Anisakis pegreffii larval excretory-secretory metabolites at 25 °C versus 13 °C

Third-stage larvae of the marine parasitic nematode Anisakis pegreffii were incubated for 24 h in phosphate-buffered saline at 13 °C or 25 °C. These temperatures span cold-water conditions and warmer conditions, though 25 °C is still well below mammalian body temperature. Metabolites released into the saline were profiled by untargeted positive-mode LC-MS and annotated putatively by accurate mass.

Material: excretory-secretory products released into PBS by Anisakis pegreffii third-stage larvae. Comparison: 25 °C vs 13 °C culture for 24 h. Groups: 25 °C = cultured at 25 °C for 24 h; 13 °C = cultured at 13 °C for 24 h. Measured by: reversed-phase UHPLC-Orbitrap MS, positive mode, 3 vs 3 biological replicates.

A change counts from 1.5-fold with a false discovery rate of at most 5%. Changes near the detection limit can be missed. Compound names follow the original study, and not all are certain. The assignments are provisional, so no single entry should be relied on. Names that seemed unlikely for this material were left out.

Of 13 compounds compared, 2 were higher and 1 lower in “25 °C” than in “13 °C”.

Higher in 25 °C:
Lysine: 47-fold, 3/3 agree, q=0.01; Pipecolic acid: 3.1-fold, 3/3 agree, q=0.04.

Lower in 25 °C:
Cystine: 2.4-fold, 3/3 agree, q=0.01.

Lysine showed the largest rise at 25 °C. Its breakdown product pipecolic acid also increased, which points to more lysine release or turnover by warmer larvae. The 25 °C cultures agreed with each other less closely than the 13 °C cultures, so individual fold values are uncertain. The cultures were drawn from one pool of larvae from two fish, so they repeat the culture rather than sample independent hosts.